# Metabolites in stems of Oldenlandia corymbosa (positive-ion mode)

Oldenlandia corymbosa is a Rubiaceae herb closely related to the medicinal O. diffusa. Stems were separated from roots, leaves, flowers and fruits at flowering from nursery-grown plants, each sample pooling six plants. They were profiled by widely targeted UPLC-MS/MS in multiple reaction monitoring mode.

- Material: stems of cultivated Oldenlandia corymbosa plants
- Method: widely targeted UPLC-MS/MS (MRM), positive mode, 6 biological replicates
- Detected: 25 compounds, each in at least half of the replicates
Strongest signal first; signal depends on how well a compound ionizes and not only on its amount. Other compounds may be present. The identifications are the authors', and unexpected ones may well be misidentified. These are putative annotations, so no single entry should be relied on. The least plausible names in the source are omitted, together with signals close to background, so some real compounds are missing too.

| rank | compound |
| --- | --- |
| 1 | 1-Hydroxy-2-methylanthraquinone (tentative) |
| 2 | Scopoletin (tentative) |
| 3 | Luteolin 7-glucoside (tentative) |
| 4 | Pipecolic acid |
| 5 | Betaine |
| 6 | Rutin |
| 7 | Benzoic acid |
| 8 | Choline |
| 9 | Neochlorogenic acid |
| 10 | Spermine |
| 11 | Nicotianamine |
| 12 | 10-Dehydrogeniposide |
| 13 | Dehydroscandoside |
| 14 | Cycloartenol |
| 15 | Putrescine |
| 16 | Asperuloside |
| 17 | Methylasperuloside |
| 18 | Acetoxypaederoside |
| 19 | Apigenin 7-glucoside (tentative) |
| 20 | Tyramine |
| 21 | Catechin |
| 22 | Caffeylscandoside |
| 23 | Epicatechin |
| 24 | N-Acetylputrescine |
| 25 | Agmatine |

The anthraquinone 1-hydroxy-2-methylanthraquinone dominates, ahead of scopoletin, luteolin 7-glucoside and pipecolic acid. Iridoid glycosides such as 10-dehydrogeniposide, dehydroscandoside and asperuloside are present at lower levels. Ranks across compounds are approximate, since each compound ionizes differently.